Title: Lipids and metabolites of mock-infected human A549 lung cancer cells (positive-ion LC-MS)

Human A549 lung adenocarcinoma cells were mock-infected and collected 24 hours later as controls for a Newcastle disease virus infection study. Lipids and small metabolites were extracted and measured by untargeted LC-MS in positive ion mode, which favours choline-containing lipids, acylcarnitines and basic metabolites.

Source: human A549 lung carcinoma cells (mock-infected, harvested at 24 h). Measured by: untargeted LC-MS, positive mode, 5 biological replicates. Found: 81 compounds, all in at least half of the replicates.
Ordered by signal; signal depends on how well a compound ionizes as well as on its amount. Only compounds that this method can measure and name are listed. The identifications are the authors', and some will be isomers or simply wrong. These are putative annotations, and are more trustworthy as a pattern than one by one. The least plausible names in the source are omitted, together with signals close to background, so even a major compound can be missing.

rank	name
1	PC 16:0_18:2
2	PC 18:0_18:2
3	PC 16:0_18:1
4	SM 34:1;O2
5	Nicotinamide
6	5'-Methylthioadenosine
7	PC 14:0_16:0
8	LPC 18:1
9	PC 16:1_16:1
10	PC O-16:0/18:1
11	Proline
12	Carnitine
13	Glycerophosphocholine
14	Arginine
15	Glutamic acid
16	PC P-18:0/18:1
17	CAR 5:0
18	Histidine
19	LPC O-16:0
20	AMP
21	Phenylalanine
22	CDP-choline
23	Choline
24	ADMA
25	Pantothenic acid
26	S-Adenosylhomocysteine
27	LPC P-18:0
28	Alanine
29	SM 18:1;O2/24:1
30	Adenosine
31	CAR 2:0
32	MG 18:1
33	Betaine
34	LPC P-16:0
35	MG 18:0
36	PS 18:1_18:1
37	Guanine
38	Valine
39	1-Methyladenosine
40	Cer 18:0;O2/18:0
41	CAR 4:0
42	PE 18:1_18:1
43	MG 16:0
44	DG 18:1_18:1
45	SM 18:1;O2/18:0
46	CAR 16:0
47	LPE 18:1
48	LacCer 18:1;O2/16:0
49	PE 16:0_22:6
50	Aspartic acid
51	LPC 18:2
52	PI 18:0_20:4
53	CAR 18:1
54	SM 18:1;O2/24:0
55	Tyrosine
56	ADP
57	Lysine
58	PI 18:1_18:1
59	Methionine
60	CAR 14:0
61	MG 18:2
62	GMP
63	Leu-Val
64	PE 16:0_16:0
65	N6,N6,N6-Trimethyllysine
66	CAR 18:0
67	Arg-Ala
68	Leu-Leu
69	Asparagine
70	NAD+
71	Methionine sulfoxide
72	Argininosuccinic acid
73	N-Acetylneuraminic acid
74	NADP+
75	CAR 3:0
76	S-Adenosylmethionine
77	Glycerophosphoethanolamine
78	dAMP
79	CAR 18:2
80	Acetyl-CoA
81	ADP-ribose

Phosphatidylcholines such as PC 16:0_18:2, PC 18:0_18:2 and PC 16:0_18:1 lead the list, followed by sphingomyelin SM 34:1;O2, consistent with these being the main membrane lipids detected in this ion mode. Choline metabolism intermediates (glycerophosphocholine, CDP-choline, choline, betaine), a series of acylcarnitines, and 5'-methylthioadenosine and nicotinamide are also prominent.